== Metabolite changes in mouse bone marrow-derived dendritic cells treated with nano-granulated zoledronate ==

Mouse bone marrow-derived dendritic cells were exposed for 24 hours to nano-granulated zoledronate, calcium-coordinated zoledronate nanoparticles dosed at 10 μg/mL zoledronate, or to PBS. Zoledronate inhibits farnesyl pyrophosphate synthase in the mevalonate pathway, which supplies isoprenoids for protein prenylation and for the side chain of coenzyme Q. Coenzyme Q carries electrons in the respiratory chain and for dihydroorotate dehydrogenase in pyrimidine synthesis. Cell pellets were compared by untargeted negative-mode LC-MS/MS.

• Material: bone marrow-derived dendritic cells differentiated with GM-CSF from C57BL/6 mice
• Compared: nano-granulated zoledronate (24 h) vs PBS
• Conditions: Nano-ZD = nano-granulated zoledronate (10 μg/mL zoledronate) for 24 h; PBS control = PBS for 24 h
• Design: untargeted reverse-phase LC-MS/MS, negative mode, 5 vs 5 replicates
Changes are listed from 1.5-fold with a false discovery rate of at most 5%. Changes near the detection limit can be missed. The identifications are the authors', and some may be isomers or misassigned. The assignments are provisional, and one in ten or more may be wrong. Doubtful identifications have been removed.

Of 96 compounds compared, 3 were higher and 7 lower in “Nano-ZD” than in “PBS control”.

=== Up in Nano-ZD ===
Name,Fold,Replicates agreeing
UDP-galactose,6.6-fold,5/5
ADP-ribose,5.8-fold,5/5
IMP,5.6-fold,5/5

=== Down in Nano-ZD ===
Molecule,Fold,Replicates agreeing
S-Lactoylglutathione,4.5-fold,5/5
Sedoheptulose 7-phosphate,2-fold,5/5
Glutathione disulfide,1.9-fold,5/5
LPG 16:0,1.8-fold,5/5
Glucose 1-phosphate,1.8-fold,5/5
Citric acid,1.6-fold,5/5
Malic acid,1.5-fold,5/5

Compounds lower after treatment include the TCA cycle acids citrate and malate, the pentose phosphate intermediate sedoheptulose 7-phosphate, glucose 1-phosphate, and two glutathione-related species, S-lactoylglutathione and glutathione disulfide. IMP, ADP-ribose and UDP-galactose are higher. The particles also deliver calcium, phosphate and formulation lipids, so the comparison reflects the whole formulation rather than zoledronate alone.